# Barley leaf apoplastic fluid 12 h after Xanthomonas translucens pv. translucens infiltration versus water

Barley cultivar Morex leaves were syringe-infiltrated with Xanthomonas translucens pv. translucens, a barley-specific bacterial pathogen of the leaf intercellular spaces, or with water as a mock treatment. Twelve hours after inoculation, fluid from the mesophyll apoplast was collected by vacuum infiltration and centrifugation. Primary metabolites in the fluid were measured by derivatization and gas chromatography–mass spectrometry.

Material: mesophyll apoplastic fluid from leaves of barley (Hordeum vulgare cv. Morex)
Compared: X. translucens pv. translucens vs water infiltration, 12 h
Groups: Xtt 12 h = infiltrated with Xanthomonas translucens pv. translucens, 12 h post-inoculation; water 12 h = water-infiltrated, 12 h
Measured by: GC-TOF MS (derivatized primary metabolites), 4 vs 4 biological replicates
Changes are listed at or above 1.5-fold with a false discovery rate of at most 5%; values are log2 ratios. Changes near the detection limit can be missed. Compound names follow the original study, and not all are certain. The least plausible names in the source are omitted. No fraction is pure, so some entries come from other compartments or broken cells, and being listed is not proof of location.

Of 65 compounds compared, 2 were higher and none lower in “Xtt 12 h” than in “water 12 h”.

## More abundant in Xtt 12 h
Glucose 6-phosphate	+3.8, 4/4 agree
Glutamine	+0.9, 4/4 agree

Glucose 6-phosphate, the first intermediate of glycolysis, shows by far the largest rise, and glutamine, a key nitrogen carrier, also increases. Sugar phosphates normally sit inside cells, so this signal may reflect bacterial cells in the fluid or leakage from host cells during infection, not secretion into the apoplast.